Title: Spiroindolone NITD246 versus its inactive analogue in Plasmodium falciparum trophozoites

Enriched P. falciparum 3D7 trophozoites in human red blood cells were treated for 2.5 hours with the spiroindolone NITD246 at ten times its IC50, or with a structurally related analogue that lacks antimalarial activity. Spiroindolones inhibit PfATP4, the parasite's plasma-membrane sodium pump. Comparing against the inactive analogue isolates effects due to drug activity rather than the chemical scaffold.

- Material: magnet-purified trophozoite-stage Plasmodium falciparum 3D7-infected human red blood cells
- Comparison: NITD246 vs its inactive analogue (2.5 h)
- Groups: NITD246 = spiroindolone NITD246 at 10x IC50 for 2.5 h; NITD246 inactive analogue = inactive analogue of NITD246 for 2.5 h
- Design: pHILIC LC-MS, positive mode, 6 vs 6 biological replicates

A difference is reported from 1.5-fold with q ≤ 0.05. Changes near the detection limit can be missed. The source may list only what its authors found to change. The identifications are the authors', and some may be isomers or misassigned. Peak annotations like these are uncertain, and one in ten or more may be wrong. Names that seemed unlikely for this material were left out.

Of 7 compounds tested, 2 were higher and 3 lower in “NITD246” than in “NITD246 inactive analogue”.

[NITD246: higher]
molecule	factor
Choline	4.3-fold
Glycerophosphocholine	2.1-fold

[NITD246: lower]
name	factor
Carbamoylaspartic acid	8.9-fold
ADP	2.6-fold
AMP	1.8-fold

Choline and glycerophosphocholine rise, while carbamoyl-aspartate, ADP and AMP fall. The replicates are triplicate incubations from two independent experiments, not independent biological samples.